== 4-Allylpyrocatechol sulfate ==

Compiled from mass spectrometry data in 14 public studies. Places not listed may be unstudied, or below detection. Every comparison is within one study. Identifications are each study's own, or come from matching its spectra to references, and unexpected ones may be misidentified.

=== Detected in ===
blood plasma (Homo sapiens) | 8 studies
blood serum (Homo sapiens) | 3 studies
urine (Homo sapiens) | 2 studies
blood serum (Mus musculus) | 2 studies
colostrum (Homo sapiens) | 1 study

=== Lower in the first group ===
fasting blood plasma of adults in an inpatient feeding trial | ultra-processed diet vs unprocessed diet (2 weeks each, crossover) | 4.1-fold (n=20)
urine (spot and 24-h) of adults in an inpatient feeding trial | ultra-processed diet vs unprocessed diet (2 weeks each, crossover) | 3.9-fold (n=20)